# Nucleotide sugars detected in human iPSC-derived engineered heart tissues

Engineered heart tissues were made from WTC human induced pluripotent stem cell-derived cardiomyocytes combined with a small proportion of human cardiac fibroblasts, and were sampled untreated or after one or two days with vehicle or doxorubicin, a cardiotoxic anthracycline anticancer drug. Polar metabolites were extracted from each tissue on its holder and measured with a targeted ion-pair LC-MS/MS method designed for nucleotides and nucleotide-activated sugars.

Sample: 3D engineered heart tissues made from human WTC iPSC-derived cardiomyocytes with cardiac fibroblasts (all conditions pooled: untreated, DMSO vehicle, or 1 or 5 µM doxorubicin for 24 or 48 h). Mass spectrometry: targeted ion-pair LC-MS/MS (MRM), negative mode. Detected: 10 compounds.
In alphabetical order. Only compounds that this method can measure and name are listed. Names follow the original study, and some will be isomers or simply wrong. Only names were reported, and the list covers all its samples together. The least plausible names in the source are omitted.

• ADP-ribose
• CDP-ribitol
• CMP-N-acetylneuraminic acid
• GDP-fucose
• GDP-mannose
• UDP-glucose
• UDP-glucuronic acid
• UDP-HexNAc
• UDP-xylose
• UMP

Nearly all the compounds are activated sugar donors used for glycosylation, including UDP-glucose, UDP-glucuronic acid, UDP-xylose, GDP-mannose, GDP-fucose and CMP-sialic acid. CDP-ribitol is the donor used in glycosylation of alpha-dystroglycan, a protein important for muscle cell membranes. The panel is targeted, so unlisted nucleotide sugars may not have been measured.